== Metabolite differences between japonica Nipponbare and indica 9311 rice grains at 14 days after flowering (LC-MS, negative mode) ==

Whole developing grains of two rice cultivars were collected from the same paddy field at 14 days after flowering, during active reserve accumulation. Nipponbare belongs to the japonica subspecies and 9311 to indica. The grains were freeze-dried, extracted with methanol and profiled by reverse-phase liquid chromatography with negative-mode electrospray mass spectrometry.

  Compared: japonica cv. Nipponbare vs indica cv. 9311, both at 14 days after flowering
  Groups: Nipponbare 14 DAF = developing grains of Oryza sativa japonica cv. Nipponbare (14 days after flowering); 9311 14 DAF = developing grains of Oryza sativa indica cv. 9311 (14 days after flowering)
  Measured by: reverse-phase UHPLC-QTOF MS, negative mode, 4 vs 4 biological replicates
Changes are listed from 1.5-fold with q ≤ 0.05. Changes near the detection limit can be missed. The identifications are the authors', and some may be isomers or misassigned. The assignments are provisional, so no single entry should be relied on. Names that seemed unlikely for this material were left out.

Of 61 compounds tested, 15 were higher and 10 lower in “Nipponbare 14 DAF” than in “9311 14 DAF”.

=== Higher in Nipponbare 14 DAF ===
{"name": "Tricin 7-neohesperidoside", "factor": "23×", "same_direction_in": "4/4"}
{"name": "Isovitexin", "factor": "7.9×", "same_direction_in": "4/4"}
{"name": "Tyrosine", "factor": "3.4×", "same_direction_in": "4/4"}
{"name": "Aspartic acid", "factor": "3.2×", "same_direction_in": "4/4"}
{"name": "Glutamine", "factor": "3.2×", "same_direction_in": "4/4"}
{"name": "N-Acetylglutamic acid", "factor": "2.9×", "same_direction_in": "4/4"}
{"name": "Apigenin C-pentoside", "factor": "2.9×", "same_direction_in": "4/4"}
{"name": "Phenylalanine", "factor": "2.8×", "same_direction_in": "4/4"}
{"name": "Protocatechuic acid O-hexoside", "factor": "2.5×", "same_direction_in": "4/4"}
{"name": "Luteolin 6-C-(2''-O-glucosyl)arabinoside", "factor": "2.4×", "same_direction_in": "4/4"}
{"name": "3-O-Feruloylquinic acid", "factor": "2.4×", "same_direction_in": "4/4"}
{"name": "Tricin 7-O-(6''-sinapoyl)glucoside", "factor": "2.1×", "same_direction_in": "4/4"}
{"name": "9-HOTrE", "factor": "1.9×", "same_direction_in": "4/4"}
{"name": "4-Hydroxycinnamic acid", "factor": "1.8×", "same_direction_in": "4/4"}
{"name": "Malic acid", "factor": "1.7×", "same_direction_in": "4/4"}

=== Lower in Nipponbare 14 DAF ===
{"metabolite": "Apigenin 6,8-di-C-arabinoside", "factor": "26×", "same_direction_in": "4/4"}
{"metabolite": "Swertisin", "factor": "15×", "same_direction_in": "4/4"}
{"metabolite": "Tricin 4'-O-(erythro-beta-guaiacylglyceryl) ether 9''-O-glucoside", "factor": "11×", "same_direction_in": "4/4"}
{"metabolite": "Chrysoeriol C-glucoside", "factor": "5.8×", "same_direction_in": "4/4"}
{"metabolite": "Kynurenic acid", "factor": "3.7×", "same_direction_in": "4/4"}
{"metabolite": "1-O-Sinapoyl-beta-D-glucose", "factor": "2.9×", "same_direction_in": "4/4"}
{"metabolite": "Isoorientin C-hexoside C-hexoside", "factor": "2.5×", "same_direction_in": "4/4"}
{"metabolite": "3'-AMP", "factor": "2.1×", "same_direction_in": "4/4"}
{"metabolite": "Gentisic acid", "factor": "2×", "same_direction_in": "4/4"}
{"metabolite": "Salicylic acid 2-O-glucoside", "factor": "1.7×", "same_direction_in": "4/4"}

Flavone glycosides account for the largest differences in both directions. Tricin 7-neohesperidoside and isovitexin are higher in Nipponbare, while apigenin 6,8-di-C-arabinoside, swertisin and a tricin guaiacylglyceryl ether glucoside are higher in 9311. This suggests the two cultivars build different sets of glycosylated flavones. Several amino acids are also higher in Nipponbare. Because this comparison uses only one cultivar from each subspecies, some differences may be specific to these cultivars rather than general to japonica and indica.